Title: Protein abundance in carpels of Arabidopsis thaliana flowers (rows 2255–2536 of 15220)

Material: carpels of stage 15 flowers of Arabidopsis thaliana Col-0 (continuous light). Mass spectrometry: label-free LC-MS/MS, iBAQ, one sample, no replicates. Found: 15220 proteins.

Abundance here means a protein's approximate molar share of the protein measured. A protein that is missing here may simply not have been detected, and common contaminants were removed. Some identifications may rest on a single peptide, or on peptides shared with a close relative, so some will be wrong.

At3g54760 (Dentin sialophosphoprotein-like protein) — 75 ppm
P2 (NADP-dependent alkenal double bond reductase P2) — 75 ppm
At1g66070 (Eukaryotic translation initiation factor 3 subunit J) — 75 ppm
FDC1 (Ferredoxin C 1, chloroplastic) — 75 ppm
PEPR1 (Leucine-rich repeat receptor-like protein kinase PEPR1) — 75 ppm
RPL29 (Large ribosomal subunit protein uL29c) — 75 ppm
At2g14835 (Expressed protein) — 75 ppm
At1g14060 ((thale cress) hypothetical protein) — 75 ppm
PIP2-6 (Probable aquaporin PIP2-6) — 75 ppm
At5g42850 (Thioredoxin-like protein Clot) — 75 ppm
CML20 (Probable calcium-binding protein CML20) — 75 ppm
SYT5 (Synaptotagmin-5) — 75 ppm
LSM7 (Sm-like protein LSM7) — 75 ppm
At3g11800 ((thale cress) hypothetical protein) — 75 ppm
WHY3 (Single-stranded DNA-binding protein WHY3, chloroplastic) — 74 ppm
PFK5 (ATP-dependent 6-phosphofructokinase 5, chloroplastic) — 74 ppm
AVPL1 (Pyrophosphate-energized membrane proton pump 2) — 74 ppm
AGL11 (Agamous-like MADS-box protein AGL11) — 74 ppm
At4g02360 (T14P8.17) — 74 ppm
BOP1 (Ribosome biogenesis protein BOP1 homolog) — 74 ppm
VPS26B (Vacuolar protein sorting-associated protein 26B) — 74 ppm
ENODL1 (Early nodulin-like protein 1) — 74 ppm
At1g16790 (At1g16790) — 74 ppm
At1g21090 ((thale cress) hypothetical protein) — 74 ppm
GLDH (L-galactono-1,4-lactone dehydrogenase, mitochondrial) — 74 ppm
NUP62 (Nuclear pore complex protein NUP62) — 74 ppm
RCE1 (NEDD8-conjugating enzyme Ubc12) — 74 ppm
EBS (Chromatin remodeling protein EBS) — 74 ppm
At3g58660 ((thale cress) hypothetical protein) — 74 ppm
MCM6 (DNA replication licensing factor MCM6) — 74 ppm
KTI5 (Kunitz trypsin inhibitor 5) — 74 ppm
SBT1.5 (Subtilisin-like protease SBT1.5) — 74 ppm
At1g21080 (At1g21080/T22I11_9) — 74 ppm
UPL2 (E3 ubiquitin-protein ligase UPL2) — 73 ppm
ETFA (Electron transfer flavoprotein subunit alpha, mitochondrial) — 73 ppm
LSM8 (Sm-like protein LSM8) — 73 ppm
PAP4 (Probable plastid-lipid-associated protein 4, chloroplastic) — 73 ppm
At1g23100 (Protein groES) — 73 ppm
WDR5A (COMPASS-like H3K4 histone methylase component WDR5A) — 73 ppm
At4g32130 (ER membrane protein complex subunit 7 homolog) — 73 ppm
GYRBM (DNA gyrase subunit B, mitochondrial) — 73 ppm
GBSS1 (Granule-bound starch synthase 1, chloroplastic/amyloplastic) — 73 ppm
At5g33370 (GDSL esterase/lipase At5g33370) — 73 ppm
At3g26720 (Alpha-mannosidase At3g26720) — 73 ppm
FKBP16-3 (Peptidyl-prolyl cis-trans isomerase FKBP16-3, chloroplastic) — 73 ppm
ABCC9 (ABC transporter C family member 9) — 73 ppm
AT5G44020 — 73 ppm
ATG3 (Autophagy-related protein 3) — 73 ppm
At5g28740 (Uncharacterized protein) — 73 ppm
At1g64760 (Glucan endo-1,3-beta-glucosidase 8) — 73 ppm
At1g69510 (cAMP-regulated phosphoprotein 19-related protein) — 73 ppm
ILR1 (IAA-amino acid hydrolase ILR1) — 73 ppm
FTSH4 (ATP-dependent zinc metalloprotease FTSH 4, mitochondrial) — 73 ppm
AXR1 (NEDD8-activating enzyme E1 regulatory subunit AXR1) — 73 ppm
ECH2 (Enoyl-CoA hydratase 2, peroxisomal) — 73 ppm
At1g07080 (At1g07080/F10K1_15) — 72 ppm
ILA (Protein ILITYHIA) — 72 ppm
MIC10 (MICOS complex subunit MIC10) — 72 ppm
At5g62290 (Chloride conductance regulatory protein ICln) — 72 ppm
At1g04680 (Probable pectate lyase 1) — 72 ppm
At1g07360 (Zinc finger CCCH domain-containing protein 4) — 72 ppm
At1g33680 (KH domain-containing protein) — 72 ppm
ERD7 (Protein EARLY-RESPONSIVE TO DEHYDRATION 7, chloroplastic) — 72 ppm
AMPD (AMP deaminase) — 72 ppm
AIH (Agmatine deiminase) — 72 ppm
At5g04420 (Acyl-CoA-binding domain-containing protein) — 72 ppm
At4g02250 (Plant invertase/pectin methylesterase inhibitor superfamily protein) — 72 ppm
SNX1 (Sorting nexin 1) — 72 ppm
UGT74B1 (UDP-glycosyltransferase 74B1) — 72 ppm
At1g09490 (NAD-dependent epimerase/dehydratase domain-containing protein) — 72 ppm
At3g48410 (Alpha/beta-Hydrolases superfamily protein) — 72 ppm
At5g19140 ((thale cress) hypothetical protein) — 72 ppm
At5g64130 ((thale cress) hypothetical protein) — 72 ppm
At2g26730 (Probable inactive receptor kinase At2g26730) — 72 ppm
AT4G38810 — 72 ppm
GPP2 ((DL)-glycerol-3-phosphatase 2) — 71 ppm
G6PD6 (Glucose-6-phosphate 1-dehydrogenase 6, cytoplasmic) — 71 ppm
At5g53140 (Probable protein phosphatase 2C 76) — 71 ppm
At5g17000 (2-alkenal reductase [NAD(P)(+)]) — 71 ppm
RPN13 (26S proteasome regulatory subunit RPN13) — 71 ppm
PSBO2 (Oxygen-evolving enhancer protein 1-2, chloroplastic) — 71 ppm
At5g12110 (Elongation factor 1-beta 1) — 71 ppm
FIP37 (FKBP12-interacting protein of 37 kDa) — 71 ppm
BIO2 (Biotin synthase, mitochondrial) — 71 ppm
rpl20 (Large ribosomal subunit protein bL20c) — 71 ppm
CPK21 (Calcium-dependent protein kinase 21) — 71 ppm
At4g08025 (ECA1 gametogenesis family protein (DUF784)) — 71 ppm
TOPP1 (Serine/threonine-protein phosphatase PP1 isozyme 1) — 71 ppm
RFNR2 (Ferredoxin--NADP reductase, root isozyme 2, chloroplastic) — 71 ppm
RPS12 (Small ribosomal subunit protein uS12m) — 71 ppm
At5g48960 (HAD-superfamily hydrolase, subfamily IG, 5'-nucleotidase) — 71 ppm
MCM3 (DNA replication licensing factor MCM3) — 71 ppm
RS2Z33 (Serine/arginine-rich splicing factor RS2Z33) — 71 ppm
TL17 (Thylakoid lumenal 17.4 kDa protein, chloroplastic) — 70 ppm
ABH1 (Nuclear cap-binding protein subunit 1) — 70 ppm
PSBT (Photosystem II 5 kDa protein, chloroplastic) — 70 ppm
VSR1 (Vacuolar-sorting receptor 1) — 70 ppm
TPR3 — 70 ppm
SF1 (Splicing factor-like protein 1) — 70 ppm
PFD1 (Prefoldin subunit 1) — 70 ppm
MRF1 (MA3 DOMAIN-CONTAINING TRANSLATION REGULATORY FACTOR 1) — 70 ppm
SPH15 (S-protein homolog 15) — 70 ppm
SCPL20 (Serine carboxypeptidase-like 20) — 70 ppm
DIT1 (Dicarboxylate transporter 1, chloroplastic) — 70 ppm
At2g36835 ((thale cress) hypothetical protein) — 70 ppm
BRO1 (Vacuolar-sorting protein BRO1) — 70 ppm
BAM3 (Beta-amylase 3, chloroplastic) — 70 ppm
ADNT1 (Mitochondrial adenine nucleotide transporter ADNT1) — 70 ppm
TOPP2 (Serine/threonine-protein phosphatase PP1 isozyme 2) — 70 ppm
APUM24 (Pumilio homolog 24) — 70 ppm
ACP1 (Acyl carrier protein 1, chloroplastic) — 70 ppm
RPL35 (Large ribosomal subunit protein bL35c) — 70 ppm
LUH (Transcriptional corepressor LEUNIG_HOMOLOG) — 70 ppm
WHY2 (Single-stranded DNA-binding protein WHY2, mitochondrial) — 70 ppm
At3g30247 (ECA1 gametogenesis family protein (DUF784)) — 70 ppm
GGCT2;3 (Gamma-glutamylcyclotransferase 2-3) — 70 ppm
ARF32 (B3 domain-containing protein At3g11580) — 70 ppm
NADP-ME1 (NADP-dependent malic enzyme 1) — 70 ppm
QUA3 (Probable pectin methyltransferase QUA3) — 70 ppm
NUP155 (Nuclear pore complex protein NUP155) — 70 ppm
OVA6 (Proline--tRNA ligase, chloroplastic/mitochondrial) — 70 ppm
ARAC3 (Rac-like GTP-binding protein ARAC3) — 70 ppm
BETAA-AD (Beta-adaptin-like protein A) — 69 ppm
AT3G11070 — 69 ppm
HPR3 (Glyoxylate/hydroxypyruvate reductase HPR3) — 69 ppm
At3g58140 (Phenylalanine--tRNA ligase, chloroplastic/mitochondrial) — 69 ppm
AKR4C8 (Aldo-keto reductase family 4 member C8) — 69 ppm
RPP1C (Large ribosomal subunit protein P1y) — 69 ppm
FAX2 (Protein FATTY ACID EXPORT 2, chloroplastic) — 69 ppm
ISPF (2-C-methyl-D-erythritol 2,4-cyclodiphosphate synthase, chloroplastic) — 69 ppm
AHL4 (AT-hook motif nuclear-localized protein 4) — 69 ppm
SBE2.2 (1,4-alpha-glucan-branching enzyme 2-2, chloroplastic/amyloplastic) — 69 ppm
At3g01800 (Ribosome-recycling factor, chloroplastic) — 69 ppm
CIA1 (Protein CIA1) — 69 ppm
UAH (Ureidoglycolate hydrolase) — 69 ppm
At4g11790 (Uncharacterized protein AT4g11790) — 69 ppm
GSTF6 (Glutathione S-transferase F6) — 69 ppm
ACA3 (Alpha carbonic anhydrase 3) — 69 ppm
MET1 (Protein MET1, chloroplastic) — 69 ppm
At1g08370 (mRNA-decapping enzyme-like protein) — 69 ppm
At5g04830 ((thale cress) hypothetical protein) — 69 ppm
AXY4 (Xyloglucan O-acetyltransferase 1) — 69 ppm
ATR1 (NADPH--cytochrome P450 reductase 1) — 69 ppm
ATS1 (Glycerol-3-phosphate acyltransferase, chloroplastic) — 69 ppm
PDIL5-4 (Protein disulfide-isomerase 5-4) — 69 ppm
At1g07440 (Tropinone reductase homolog At1g07440) — 69 ppm
RPS21B (Small ribosomal subunit protein eS21z) — 69 ppm
SMC3 (Structural maintenance of chromosomes protein 3) — 69 ppm
At4g01897 (At4g01897) — 69 ppm
RPL18 (Large ribosomal subunit protein uL18c) — 69 ppm
At1g31160 (HINT 2) — 69 ppm
PYL1 (Abscisic acid receptor PYL1) — 69 ppm
GPX1 (Phospholipid hydroperoxide glutathione peroxidase 1, chloroplastic) — 69 ppm
At3g07300 (Translation initiation factor eIF2B subunit beta) — 68 ppm
AT3G05000 — 68 ppm
PATL6 (Patellin-6) — 68 ppm
UGGT (UDP-glucose:glycoprotein glucosyltransferase) — 68 ppm
AT4G17100 — 68 ppm
PUX1 (Plant UBX domain-containing protein 1) — 68 ppm
PDX12 (Pyridoxal 5'-phosphate synthase-like subunit PDX1.2) — 68 ppm
RAF1.1 (Rubisco accumulation factor 1.1, chloroplastic) — 68 ppm
YAO (U3 snoRNP-associated protein-like YAO) — 68 ppm
SAE1B-2 — 68 ppm
AL6 (PHD finger protein ALFIN-LIKE 6) — 68 ppm
GASA14 (Gibberellin-regulated protein 14) — 68 ppm
At1g61900 (Uncharacterized GPI-anchored protein At1g61900) — 68 ppm
At3g02880 (Probable inactive receptor kinase At3g02880) — 68 ppm
At4g22285 (Ubiquitin C-terminal hydrolases superfamily protein) — 68 ppm
PPOX1 (Protoporphyrinogen oxidase 1, chloroplastic) — 68 ppm
CYC1-2 (Cytochrome c1 2, heme protein, mitochondrial) — 68 ppm
At4g35850 (Pentatricopeptide repeat-containing protein At4g35850, mitochondrial) — 68 ppm
CLPT2 (ATP-dependent Clp protease ATP-binding subunit CLPT2, chloroplastic) — 68 ppm
HTD1 (Protein HEAT STRESS TOLERANT DWD 1) — 68 ppm
P4H2 (Prolyl 4-hydroxylase 2) — 68 ppm
ASE2 (Amidophosphoribosyltransferase 2, chloroplastic) — 68 ppm
DMP2 (Protein DMP2) — 68 ppm
MPH1 (Protein MAINTENANCE OF PSII UNDER HIGH LIGHT 1) — 68 ppm
MDH2 (Malate dehydrogenase 2, cytoplasmic) — 68 ppm
CDR1 (Aspartic proteinase CDR1) — 68 ppm
At2g37690 (phosphoribosylaminoimidazole carboxylase) — 68 ppm
TFCB (Tubulin-folding cofactor B) — 68 ppm
GWD1 (Alpha-glucan water dikinase 1, chloroplastic) — 68 ppm
TFIIS (Transcription elongation factor TFIIS) — 67 ppm
IPS2 (Inositol-3-phosphate synthase isozyme 2) — 67 ppm
ALDH3H1 (Aldehyde dehydrogenase family 3 member H1) — 67 ppm
CWINV1 (Beta-fructofuranosidase, insoluble isoenzyme CWINV1) — 67 ppm
At1g16870 (Small ribosomal subunit protein mS29) — 67 ppm
NQR — 67 ppm
PDS5C (Sister chromatid cohesion protein PDS5 homolog C) — 67 ppm
PRP31 (U4/U6 small nuclear ribonucleoprotein Prp31 homolog) — 67 ppm
RANGAP2 (RAN GTPase-activating protein 2) — 67 ppm
At5g58090 (Glucan endo-1,3-beta-glucosidase 6) — 67 ppm
At5g15610 (Uncharacterized protein At5g15610) — 67 ppm
PP2A1 (Serine/threonine-protein phosphatase PP2A-1 catalytic subunit) — 67 ppm
UGE1 (Bifunctional UDP-glucose 4-epimerase and UDP-xylose 4-epimerase 1) — 67 ppm
AP1M2 (AP-1 complex subunit mu-2) — 67 ppm
SPS1 (Sucrose-phosphate synthase 1) — 67 ppm
FTSH5 (ATP-dependent zinc metalloprotease FTSH 5, chloroplastic) — 67 ppm
SCPL50 (Serine carboxypeptidase-like 50) — 67 ppm
At1g67350 (At1g67350) — 67 ppm
GATA (Glutamyl-tRNA(Gln) amidotransferase subunit A, chloroplastic/mitochondrial) — 67 ppm
VGDH2 (Probable pectinesterase/pectinesterase inhibitor VGDH2) — 67 ppm
TIC56 (Protein TIC 56, chloroplastic) — 67 ppm
At5g57460 (AT5G57460 protein) — 67 ppm
At2g26230 (Uricase) — 67 ppm
GIP1 (GBF-interacting protein 1) — 67 ppm
At1g80930 (At1g80930/F23A5_23) — 67 ppm
GCD1 (Small ribosomal subunit protein mS75) — 67 ppm
MOS4 (Pre-mRNA-splicing factor SPF27 homolog) — 67 ppm
RPL10AC (Large ribosomal subunit protein uL1x) — 67 ppm
P4H5 (Prolyl 4-hydroxylase 5) — 67 ppm
At1g10580 (Pre-mRNA-processing factor 17) — 67 ppm
At5g14540 (AT5G14540 protein) — 67 ppm
BSL2 (Serine/threonine-protein phosphatase BSL2) — 67 ppm
AATP2 (ADP,ATP carrier protein 2, chloroplastic) — 66 ppm
ISPH (4-hydroxy-3-methylbut-2-enyl diphosphate reductase, chloroplastic) — 66 ppm
IPMS1 (2-isopropylmalate synthase 1, chloroplastic) — 66 ppm
MCM4 (DNA replication licensing factor MCM4) — 66 ppm
COV1 (Protein CONTINUOUS VASCULAR RING 1) — 66 ppm
PTAC16 (Protein PLASTID TRANSCRIPTIONALLY ACTIVE 16, chloroplastic) — 66 ppm
At4g08350 (Putative transcription elongation factor SPT5 homolog 1) — 66 ppm
At3g06035 (Uncharacterized GPI-anchored protein At3g06035) — 66 ppm
GEM (GLABRA2 expression modulator) — 66 ppm
At3g52610 (GATA zinc finger protein) — 66 ppm
At1g02080 (Uncharacterized protein At1g02080) — 66 ppm
RPP2E (Large ribosomal subunit protein P2v) — 66 ppm
IPK2b (Inositol polyphosphate multikinase beta) — 66 ppm
CHY1 (3-hydroxyisobutyryl-CoA hydrolase 1) — 66 ppm
ABCG11 (ABC transporter G family member 11) — 66 ppm
MKK2 (Mitogen-activated protein kinase kinase 2) — 66 ppm
CRT3 (Calreticulin-3) — 66 ppm
CSP1 (Cold shock protein 1) — 66 ppm
MPK4 (Mitogen-activated protein kinase 4) — 66 ppm
HDA15 (Histone deacetylase 15) — 66 ppm
At1g65820 (Glutathione S-transferase 3, mitochondrial) — 66 ppm
STP1 (Sugar transport protein 1) — 66 ppm
U1A (U1 small nuclear ribonucleoprotein A) — 66 ppm
TIM23-2 (Mitochondrial import inner membrane translocase subunit TIM23-2) — 66 ppm
RPS6 (Small ribosomal subunit protein bS6c) — 66 ppm
WLIM1 (LIM domain-containing protein WLIM1) — 66 ppm
NUA (Nuclear-pore anchor) — 66 ppm
MLP168 (MLP-like protein 168) — 66 ppm
PER68 (Peroxidase 68) — 66 ppm
At1g79010 (NADH dehydrogenase [ubiquinone] iron-sulfur protein 8-A, mitochondrial) — 66 ppm
PIRL9 (Plant intracellular Ras-group-related LRR protein 9) — 66 ppm
HISN8 (Histidinol dehydrogenase, chloroplastic) — 66 ppm
TRN1 (Transportin-1) — 66 ppm
At1g16210 (Coiled-coil domain-containing protein) — 66 ppm
SKS1 (Monocopper oxidase-like protein SKS1) — 66 ppm
SUR1 (S-alkyl-thiohydroximate lyase SUR1) — 65 ppm
At1g64880 (S5 DRBM domain-containing protein) — 65 ppm
At4g08310 (AT4G08310 protein) — 65 ppm
VIK (Serine/threonine-protein kinase VIK) — 65 ppm
TOM5 (Mitochondrial import receptor subunit TOM5 homolog) — 65 ppm
MTN1 (5'-methylthioadenosine nucleosidase) — 65 ppm
AL3 (PHD finger protein ALFIN-LIKE 3) — 65 ppm
ISPD (2-C-methyl-D-erythritol 4-phosphate cytidylyltransferase, chloroplastic) — 65 ppm
At4g12590 (ER membrane protein complex subunit 3) — 65 ppm
At4g16800 (Probable enoyl-CoA hydratase 2, mitochondrial) — 65 ppm
GB210 (Nuclear pore complex protein GP210) — 65 ppm
PAS1 (Peptidyl-prolyl cis-trans isomerase PASTICCINO1) — 65 ppm
TRM112A (Multifunctional methyltransferase subunit TRM112 homolog A) — 65 ppm
RPL3B (Large ribosomal subunit protein uL3m) — 65 ppm
BAM2 (Beta-amylase 2, chloroplastic) — 65 ppm
VLN4 (Villin-4) — 65 ppm
FLA3 (Fasciclin-like arabinogalactan protein 3) — 65 ppm
HEXO3 (Beta-hexosaminidase 3) — 65 ppm
At5g48900 (Probable pectate lyase 20) — 65 ppm
AT4G22720 — 65 ppm
RBX1A (RING-box protein 1a) — 65 ppm
GAMMA-ADR (AP-1 complex subunit gamma-1) — 65 ppm
XCT (Protein XAP5 CIRCADIAN TIMEKEEPER) — 65 ppm
MIF2 (Mini zinc finger protein 2) — 65 ppm
UBP12 (Ubiquitin C-terminal hydrolase 12) — 64 ppm
At2g05790 (glucan endo-1,3-beta-D-glucosidase) — 64 ppm
At2g29340 (Tropinone reductase homolog At2g29340) — 64 ppm
At2g25430 (Putative clathrin assembly protein At2g25430) — 64 ppm
At3g05070 (At3g05070) — 64 ppm
ARGAH1 (Arginase 1, mitochondrial) — 64 ppm
At5g61970 (Signal recognition particle subunit SRP68) — 64 ppm
PAP6 (Plastid-lipid-associated protein 6, chloroplastic) — 64 ppm
At1g04430 (Probable methyltransferase PMT8) — 64 ppm